Title: Annotated leaf metabolites of burdock (Arctium lappa)

Leaves of burdock, a Eurasian Asteraceae used as food and medicine, were dried and extracted with aqueous ethanol. After removal of lipophilic material with hexane, the extract was profiled by liquid chromatography with high-resolution mass spectrometry. It belonged to a screen of Asteraceae species for inhibitors of Leishmania major dihydroorotate dehydrogenase, an enzyme of pyrimidine biosynthesis.

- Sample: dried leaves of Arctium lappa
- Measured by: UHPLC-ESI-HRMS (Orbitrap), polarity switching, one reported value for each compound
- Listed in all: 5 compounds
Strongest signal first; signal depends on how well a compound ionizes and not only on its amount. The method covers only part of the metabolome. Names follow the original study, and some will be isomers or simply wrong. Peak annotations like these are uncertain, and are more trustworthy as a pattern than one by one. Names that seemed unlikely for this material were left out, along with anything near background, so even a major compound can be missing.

- Cryptochlorogenic acid
- Quinic acid
- Rutin
- Kaempferol 3-O-rutinoside
- 1,5-Dicaffeoylquinic acid

A caffeoylquinic acid (4-O-caffeoylquinic acid) and quinic acid lead this short list. The flavonol glycosides rutin and kaempferol 3-O-rutinoside follow.